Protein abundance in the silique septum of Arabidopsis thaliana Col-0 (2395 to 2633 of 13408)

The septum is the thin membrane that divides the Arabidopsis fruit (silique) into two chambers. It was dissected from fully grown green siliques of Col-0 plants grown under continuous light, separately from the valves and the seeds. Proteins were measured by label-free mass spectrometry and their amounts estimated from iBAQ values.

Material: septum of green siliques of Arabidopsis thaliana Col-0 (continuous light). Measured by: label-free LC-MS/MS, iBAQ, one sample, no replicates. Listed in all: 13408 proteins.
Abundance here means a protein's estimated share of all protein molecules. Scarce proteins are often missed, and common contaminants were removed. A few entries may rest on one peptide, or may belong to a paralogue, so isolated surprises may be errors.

* ChlADR2, NADPH-dependent aldehyde reductase 2, chloroplastic [Q9SQR2] [58 ppm]
* LSM4, Sm-like protein LSM4 [F4K4E3] [58 ppm]
* AAE5, Probable acyl-activating enzyme 5, peroxisomal [Q9FFE6] [57 ppm]
* AT3G09980 [57 ppm]
* GSTU27, Glutathione S-transferase U27 [Q9LZG7] [57 ppm]
* SEC8, Exocyst complex component SEC8 [Q93YU5] [57 ppm]
* NPSN13, Novel plant SNARE 13 [Q9LRP1] [57 ppm]
* FAB2, Stearoyl-[acyl-carrier-protein] 9-desaturase 7, chloroplastic [O22832] [57 ppm]
* DGK3, Diacylglycerol kinase 3 [Q8VZG1] [57 ppm]
* ACBP4, Acyl-CoA-binding domain-containing protein 4 [Q9MA55] [57 ppm]
* SQD1, UDP-sulfoquinovose synthase, chloroplastic [O48917] [57 ppm]
* TIC40, Protein TIC 40, chloroplastic [Q9FMD5] [57 ppm]
* APP2, Aminopeptidase P2 [Q8RY11] [57 ppm]
* AT4G16060 [57 ppm]
* At2g16940, At2g16940 [AT2G16940] [57 ppm]
* At1g50380, Prolyl endopeptidase [AT1G50380] [57 ppm]
* XCP2, Cysteine protease XCP2 [Q9LM66] [57 ppm]
* At1g21065, Uncharacterized protein At1g21065 [AT1G21065] [57 ppm]
* At3g10130, Heme-binding-like protein At3g10130, chloroplastic [Q9SR77] [57 ppm]
* At4g18440, Adenylosuccinate lyase [AT4G18440] [57 ppm]
* SEC221, 25.3 kDa vesicle transport protein SEC22-1 [Q94AU2] [57 ppm]
* ECR1, NEDD8-activating enzyme E1 catalytic subunit [O65041] [57 ppm]
* BGLU46, Beta-glucosidase 46 [O80690] [57 ppm]
* ndhS, NAD(P)H-quinone oxidoreductase subunit S, chloroplastic [Q9T0A4] [57 ppm]
* At2g17695, UPF0548 protein At2g17695 [Q8GXB1] [57 ppm]
* CYP71B6, Cytochrome P450 71B6 [O65787] [57 ppm]
* TIF3H1, Eukaryotic translation initiation factor 3 subunit H [Q9C5Z2] [57 ppm]
* TPR4, Topless-related protein 4 [Q27GK7] [57 ppm]
* OEP64, Outer envelope protein 64, chloroplastic [Q9LVH5] [56 ppm]
* CYP97B3, Cytochrome P450 97B3, chloroplastic [O23365] [56 ppm]
* AT4G17720 [56 ppm]
* PPI1, Proton pump-interactor 1 [O23144] [56 ppm]
* CYB561A, Transmembrane ascorbate ferrireductase 1 [Q8L856] [56 ppm]
* CLPR1, ATP-dependent Clp protease proteolytic subunit-related protein 1, chloroplastic [Q9XJ35] [56 ppm]
* PSA2, Protein PHOTOSYSTEM I ASSEMBLY 2, chloroplastic [O64750] [56 ppm]
* GILT, Gamma-interferon-responsive lysosomal thiol protein [Q9SV73] [56 ppm]
* At5g08180, H/ACA ribonucleoprotein complex subunit 2-like protein [Q9LEY9] [56 ppm]
* TPLATE, Protein TPLATE [F4J8D3] [56 ppm]
* NTF2, Nuclear transport factor 2 [Q9FME2] [56 ppm]
* VQ22, VQ motif-containing protein 22 [Q9LIE6] [56 ppm]
* At1g04350, 1-aminocyclopropane-1-carboxylate oxidase homolog 6 [P93824] [56 ppm]
* GAD1, Glutamate decarboxylase 1 [Q42521] [56 ppm]
* AGD5, ADP-ribosylation factor GTPase-activating protein AGD5 [Q9FL69] [56 ppm]
* At1g65295, Ubiquitin carboxyl-terminal hydrolase [AT1G65295] [56 ppm]
* AT4G10060 [56 ppm]
* CSLD5, Cellulose synthase-like protein D5 [Q9SRW9] [56 ppm]
* AHL3, AT-hook motif nuclear-localized protein 3 [Q9SB31] [56 ppm]
* PNSL4, Photosynthetic NDH subunit of lumenal location 4, chloroplastic [Q9SCY3] [56 ppm]
* At2g33410, RRM domain-containing protein [AT2G33410] [56 ppm]
* LQY1, Protein disulfide-isomerase LQY1, chloroplastic [Q8GSJ6] [56 ppm]
* At5g35170, Adenylate kinase 5, chloroplastic [Q8VYL1] [56 ppm]
* At5g45170, Haloacid dehalogenase-like hydrolase (HAD) superfamily protein [AT5G45170] [56 ppm]
* UROS, Uroporphyrinogen-III synthase, chloroplastic [O48721] [56 ppm]
* BRO1, Vacuolar-sorting protein BRO1 [F4HXZ1] [56 ppm]
* MTN1, 5'-methylthioadenosine nucleosidase [Q9T0I8] [56 ppm]
* At3g45770, Enoyl-[acyl-carrier-protein] reductase, mitochondrial [Q8LCU7] [56 ppm]
* PME16, Probable pectinesterase/pectinesterase inhibitor 16 [Q9SKX2] [56 ppm]
* PGRL1A, PGR5-like protein 1A, chloroplastic [Q8H112] [56 ppm]
* IMDH2, 3-isopropylmalate dehydrogenase 2, chloroplastic [P93832] [56 ppm]
* LSF1, Phosphoglucan phosphatase LSF1, chloroplastic [F4J117] [56 ppm]
* At1g52730, Serine-threonine kinase receptor-associated protein [AT1G52730] [55 ppm]
* ILL1, IAA-amino acid hydrolase ILR1-like 1 [P54969] [55 ppm]
* PSL4, Glucosidase 2 subunit beta [Q9FM96] [55 ppm]
* At5g28040, Probable transcription factor At5g28040 [F4K5T4] [55 ppm]
* SBE2.2, 1,4-alpha-glucan-branching enzyme 2-2, chloroplastic/amyloplastic [Q9LZS3] [55 ppm]
* RABA1C, Ras-related protein RABA1c [Q9FK68] [55 ppm]
* ERF1-1, Eukaryotic peptide chain release factor subunit 1-1 [Q39097] [55 ppm]
* At5g36230, ARM repeat superfamily protein [AT5G36230] [55 ppm]
* At3g12345, (thale cress) hypothetical protein [AT3G12345] [55 ppm]
* At2g40290, Eukaryotic translation initiation factor 2 subunit alpha homolog [Q9SIZ2] [55 ppm]
* At4g33360, Uncharacterized protein At4g33360 [AT4G33360] [55 ppm]
* At2g35605, (thale cress) hypothetical protein [AT2G35605] [55 ppm]
* PDCB1, PLASMODESMATA CALLOSE-BINDING PROTEIN 1 [Q9FNQ2] [55 ppm]
* PVA22, Vesicle-associated protein 2-2 [B9DHD7] [55 ppm]
* MDH2, Malate dehydrogenase 2, cytoplasmic [P57106] [55 ppm]
* At1g43190, Polypyrimidine tract-binding protein homolog 3 [Q6ICX4] [55 ppm]
* OVA9, Glutamine--tRNA ligase, cytoplasmic [Q8W4F3] [55 ppm]
* PME32, Probable pectinesterase/pectinesterase inhibitor 32 [Q9LXK7] [55 ppm]
* At2g43780, At2g43780/F18O19.11 [AT2G43780] [55 ppm]
* LOG8, Cytokinin riboside 5'-monophosphate phosphoribohydrolase LOG8 [Q84MC2] [55 ppm]
* VHA-c''1, V-type proton ATPase subunit c''1 [Q9SZY7] [55 ppm]
* DEGP2, Protease Do-like 2, chloroplastic [O82261] [55 ppm]
* NPF8.1, Protein NRT1/ PTR FAMILY 8.1 [Q9M390] [54 ppm]
* At3g19010, Fe2OG dioxygenase domain-containing protein [AT3G19010] [54 ppm]
* VTE7, Alpha/beta hydrolase domain-containing protein VTE7 [Q84JL7] [54 ppm]
* RPL35D, Large ribosomal subunit protein uL29w [Q9LZ41] [54 ppm]
* At5g11680, Classical AGP protein [AT5G11680] [54 ppm]
* UXS1, UDP-glucuronic acid decarboxylase 1 [Q8VZC0] [54 ppm]
* AT1G56050 [54 ppm]
* At5g19580, Uncharacterized protein [AT5G19580] [54 ppm]
* AT5G25757 [54 ppm]
* GGT1, Glutathione hydrolase 1 [Q8VYW6] [54 ppm]
* At2g25280, Protein MEMO1 [AT2G25280] [54 ppm]
* PAE5, Pectin acetylesterase 5 [Q9SR22] [54 ppm]
* At1g14650, Probable splicing factor 3A subunit 1 [Q8RXF1] [54 ppm]
* Mge2, GrpE protein homolog 2, mitochondrial [Q8LB47] [54 ppm]
* At1g71840, Transducin family protein / WD-40 repeat family protein [AT1G71840] [54 ppm]
* PAP5, Probable plastid-lipid-associated protein 5, chloroplastic [Q6DBN2] [54 ppm]
* ISPH, 4-hydroxy-3-methylbut-2-enyl diphosphate reductase, chloroplastic [Q94B35] [54 ppm]
* At3g11400, Eukaryotic translation initiation factor 3 subunit like protein [AT3G11400] [54 ppm]
* APS3, ATP-sulfurylase 3, chloroplastic [O23324] [54 ppm]
* AGO1, Protein argonaute 1 [O04379] [54 ppm]
* At4g20150, Excitatory amino acid transporter [AT4G20150] [54 ppm]
* AHA4, ATPase 4, plasma membrane-type [Q9SU58] [54 ppm]
* ABC1K3, Protein ACTIVITY OF BC1 COMPLEX KINASE 3, chloroplastic [Q9MA15] [54 ppm]
* SAC6, Phosphoinositide phosphatase SAC6 [Q7X911] [54 ppm]
* ERABP1, Auxin-binding protein 1 [P33487] [54 ppm]
* SSL3, Protein STRICTOSIDINE SYNTHASE-LIKE 3 [Q8VWF6] [54 ppm]
* GSTU16, Glutathione S-transferase U16 [Q9XIF8] [54 ppm]
* DCI1, Delta(3,5)-Delta(2,4)-dienoyl-CoA isomerase, peroxisomal [Q9FHR8] [53 ppm]
* At4g16800, Probable enoyl-CoA hydratase 2, mitochondrial [F4JML5] [53 ppm]
* AP4M, AP-4 complex subunit mu [Q9SB50] [53 ppm]
* At2g33845, Expressed protein [AT2G33845] [53 ppm]
* rpl22, Large ribosomal subunit protein uL22c [P56795] [53 ppm]
* At2g01610, Pectinesterase inhibitor domain-containing protein [AT2G01610] [53 ppm]
* ISCA, Iron-sulfur assembly protein IscA, chloroplastic [Q9XIK3] [53 ppm]
* PAF2, Proteasome subunit alpha type-1-B [O23712] [53 ppm]
* CUT1, 3-ketoacyl-CoA synthase 6 [Q9XF43] [53 ppm]
* RALFL34, Protein RALF-like 34 [Q9FHA6] [53 ppm]
* MIRO2, Mitochondrial Rho GTPase 2 [F4J0W4] [53 ppm]
* At3g22560, Acyl-CoA N-acyltransferases (NAT) superfamily protein [AT3G22560] [53 ppm]
* PUR7, Phosphoribosylaminoimidazole-succinocarboxamide synthase, chloroplastic [P38025] [53 ppm]
* AT5G05480 [53 ppm]
* SDR, Tropinone reductase homolog At2g29360 [Q9ZW19] [53 ppm]
* ACLA-1, ATP-citrate synthase alpha chain protein 1 [Q9SGY2] [53 ppm]
* At5g54750, Trafficking protein particle complex subunit [AT5G54750] [53 ppm]
* At3g52470, (thale cress) hypothetical protein [AT3G52470] [53 ppm]
* EMB2731, ER membrane protein complex subunit 8/9 homolog [Q9FG71] [53 ppm]
* MES9, Methylesterase 9 [O23171] [53 ppm]
* HMGB2, High mobility group B protein 2 [O49596] [53 ppm]
* At2g34310, Uncharacterized protein [AT2G34310] [53 ppm]
* AT1G19140 [53 ppm]
* HIPP07, Heavy metal-associated isoprenylated plant protein 7 [Q9C5D3] [53 ppm]
* RAD52-1, DNA repair RAD52-like protein 1, mitochondrial [Q9FVV7] [53 ppm]
* TMN11, Transmembrane 9 superfamily member 11 [Q9FYQ8] [52 ppm]
* At4g35360, Pantothenate kinase [AT4G35360] [52 ppm]
* At4g20930, Probable 3-hydroxyisobutyrate dehydrogenase, mitochondrial [Q9SUC0] [52 ppm]
* At3g09930, GDSL esterase/lipase At3g09930 [Q9SF94] [52 ppm]
* At3g26460, Major latex protein-like [AT3G26460] [52 ppm]
* GPX8, Probable glutathione peroxidase 8 [Q8LBU2] [52 ppm]
* At5g10830, (thale cress) hypothetical protein [AT5G10830] [52 ppm]
* At4g27020, AT4g27020/F10M23_360 [AT4G27020] [52 ppm]
* SDR2b, Short-chain dehydrogenase/reductase 2b [Q9ZUH5] [52 ppm]
* DAPB1, 4-hydroxy-tetrahydrodipicolinate reductase 1, chloroplastic [O80574] [52 ppm]
* MTK, Methylthioribose kinase [Q9C6D2] [52 ppm]
* ACX2, Acyl-coenzyme A oxidase 2, peroxisomal [O65201] [52 ppm]
* SSL10, Protein STRICTOSIDINE SYNTHASE-LIKE 10 [Q4V3D9] [52 ppm]
* At3g19550, Glutamate racemase [AT3G19550] [52 ppm]
* XTH6, Probable xyloglucan endotransglucosylase/hydrolase protein 6 [Q8LF99] [52 ppm]
* At5g48960, HAD-superfamily hydrolase, subfamily IG, 5'-nucleotidase [AT5G48960] [52 ppm]
* APR1, 5'-adenylylsulfate reductase 1, chloroplastic [P92979] [52 ppm]
* ATS3B, Embryo-specific protein ATS3B [Q6NPM5] [51 ppm]
* At3g16895, Defensin-like protein 47 [Q3E7C7] [51 ppm]
* At5g58800, Probable NAD(P)H dehydrogenase (quinone) FQR1-like 3 [Q9LUX9] [51 ppm]
* AP2M, AP-2 complex subunit mu [O23140] [51 ppm]
* EXL2, Protein EXORDIUM-like 2 [Q9FE06] [51 ppm]
* DRG3, Developmentally-regulated G-protein 3 [Q9SVA6] [51 ppm]
* CYP71B28, Cytochrome P450 71B28 [Q9SAE3] [51 ppm]
* AT2G30000 [51 ppm]
* At1g68300, (thale cress) hypothetical protein [AT1G68300] [51 ppm]
* TIC62, Protein TIC 62, chloroplastic [Q8H0U5] [51 ppm]
* At1g06650, 1-aminocyclopropane-1-carboxylate oxidase homolog 3 [Q8H1S4] [51 ppm]
* RPS26C, Small ribosomal subunit protein eS26x [Q9LYK9] [51 ppm]
* ABCB25, ABC transporter B family member 25, mitochondrial [Q9LVM1] [51 ppm]
* At1g09150, (thale cress) hypothetical protein [AT1G09150] [51 ppm]
* ABCC2, ABC transporter C family member 2 [Q42093] [51 ppm]
* NUDT2, Nudix hydrolase 2 [Q94B74] [51 ppm]
* CER2, Protein ECERIFERUM 2 [Q39048] [51 ppm]
* MPK6, Mitogen-activated protein kinase 6 [Q39026] [51 ppm]
* At1g05150, Uncharacterized TPR repeat-containing protein At1g05150 [O23052] [51 ppm]
* GET3A, ATPase GET3A [Q949M9] [51 ppm]
* APX5, L-ascorbate peroxidase 5, peroxisomal [Q7XZP5] [51 ppm]
* At5g50100, Uncharacterized protein At5g50100, chloroplastic [Q8W485] [51 ppm]
* At5g02940, Putative ion channel POLLUX-like 1 [Q8VZM7] [50 ppm]
* AIR3, Subtilisin-like protease SBT5.3 [Q9ZSP5] [50 ppm]
* DRG1, Developmentally-regulated G-protein 1 [Q9LQK0] [50 ppm]
* At1g26850, Probable methyltransferase PMT2 [B9DFI7] [50 ppm]
* At5g61220, (thale cress) hypothetical protein [AT5G61220] [50 ppm]
* CHI-B, Basic endochitinase B [P19171] [50 ppm]
* At5g52420, DUF7733 domain-containing protein [AT5G52420] [50 ppm]
* AK2, Aspartokinase 2, chloroplastic [O23653] [50 ppm]
* SYP32, Syntaxin-32 [Q9LK09] [50 ppm]
* GRXC5, Glutaredoxin-C5, chloroplastic [Q8GWS0] [50 ppm]
* HEMB1, Delta-aminolevulinic acid dehydratase 1, chloroplastic [Q9SFH9] [50 ppm]
* RH8, DEAD-box ATP-dependent RNA helicase 8 [Q8RXK6] [50 ppm]
* KAI2, Probable esterase KAI2 [Q9SZU7] [50 ppm]
* EBS, Chromatin remodeling protein EBS [F4JL28] [50 ppm]
* AHA6, ATPase 6, plasma membrane-type [Q9SH76] [50 ppm]
* OVA6, Proline--tRNA ligase, chloroplastic/mitochondrial [Q9FYR6] [50 ppm]
* sks17 [AT5G66920] [50 ppm]
* CB5-A, Cytochrome b5 isoform A [Q9FDW8] [50 ppm]
* PPD2, PsbP domain-containing protein 2, chloroplastic [Q8VY52] [50 ppm]
* URH2, Probable uridine nucleosidase 2 [Q8LAC4] [50 ppm]
* PER23, Peroxidase 23 [O80912] [50 ppm]
* At5g27430, Signal peptidase complex subunit 3B [Q53YF3] [50 ppm]
* BCCP2, Biotin carboxyl carrier protein of acetyl-CoA carboxylase 2, chloroplastic [Q9LLC1] [50 ppm]
* At1g55090, Glutamine-dependent NAD(+) synthetase [Q9C723] [50 ppm]
* TIM44-2, Mitochondrial import inner membrane translocase subunit TIM44-2 [Q5XF06] [50 ppm]
* PNSB2, Photosynthetic NDH subunit of subcomplex B 2, chloroplastic [Q94AQ8] [50 ppm]
* CARK1, Receptor-like cytoplasmic kinase 1 [Q9LUT0] [50 ppm]
* RPL7D, Large ribosomal subunit protein uL30w [Q9LHP1] [50 ppm]
* NUDT1, Nudix hydrolase 1 [Q9CA40] [50 ppm]
* SCY1, Preprotein translocase subunit SCY1, chloroplastic [Q38885] [50 ppm]
* GSTL2, Glutathione S-transferase L2, chloroplastic [Q9M2W2] [49 ppm]
* PCS1, Glutathione gamma-glutamylcysteinyltransferase 1 [Q9S7Z3] [49 ppm]
* RPS21C, Small ribosomal subunit protein eS21y [Q3E902] [49 ppm]
* At1g64760, Glucan endo-1,3-beta-glucosidase 8 [Q6NKW9] [49 ppm]
* BXL2, Probable beta-D-xylosidase 2 [Q94KD8] [49 ppm]
* RPL35AB, Large ribosomal subunit protein eL33z [Q9FZH0] [49 ppm]
* At3g15260, Probable protein phosphatase 2C 39 [Q9LDA7] [49 ppm]
* At1g63290, Ribulose-phosphate 3-epimerase [AT1G63290] [49 ppm]
* CK1, Probable choline kinase 1 [Q9M9H6] [49 ppm]
* ABCF1, ABC transporter F family member 1 [Q9FJH6] [49 ppm]
* TIC22, Protein TIC 22, chloroplastic [Q9SZB2] [49 ppm]
* At2g44210, At2g44210/F4I1.2 [AT2G44210] [49 ppm]
* AT5G22460 [49 ppm]
* At2g23090, Uncharacterized protein At2g23090 [O64818] [49 ppm]
* MDH3, Malate dehydrogenase 3, cytoplasmic [Q9FJU0] [49 ppm]
* VSR1, Vacuolar-sorting receptor 1 [P93026] [49 ppm]
* PGLP2, Phosphoglycolate phosphatase 2 [Q8GWU0] [49 ppm]
* RPS12A, Small ribosomal subunit protein eS12z [Q9S9P1] [49 ppm]
* CXXS1, Thioredoxin-like protein CXXS1 [Q8LDI5] [49 ppm]
* B''GAMMA, Probable serine/threonine protein phosphatase 2A regulatory subunit B''gamma [Q8VZQ4] [49 ppm]
* ARP7, Actin-related protein 7 [Q8L4Y5] [49 ppm]
* ICDH, Peroxisomal isocitrate dehydrogenase [NADP] [Q9SLK0] [49 ppm]
* PSD3, Phosphatidylserine decarboxylase proenzyme 3 [A4GNA8] [49 ppm]
* POT3, Potassium transporter 3 [Q9FE38] [49 ppm]
* UGLYAH, (S)-ureidoglycine aminohydrolase [Q8GXV5] [49 ppm]
* At1g69510, cAMP-regulated phosphoprotein 19-related protein [AT1G69510] [49 ppm]
* ACH2, Acyl-CoA hydrolase 2 [F4HU51] [49 ppm]
* ECI2, Enoyl-CoA delta isomerase 2, peroxisomal [O23299] [49 ppm]
* At3g26700, non-specific serine/threonine protein kinase [AT3G26700] [49 ppm]
* PDK, [Pyruvate dehydrogenase (acetyl-transferring)] kinase, mitochondrial [Q9SBJ1] [49 ppm]
* NRPB11, DNA-directed RNA polymerases II, IV and V subunit 11 [Q38859] [49 ppm]
* CHC1, Clathrin heavy chain 1 [Q0WNJ6] [49 ppm]
* RAPTOR1, Regulatory-associated protein of TOR 1 [Q93YQ1] [48 ppm]
* RABA2C, Ras-related protein RABA2c [Q96283] [48 ppm]
* At3g54440, beta-galactosidase [AT3G54440] [48 ppm]
* HISN6A [AT5G10330] [48 ppm]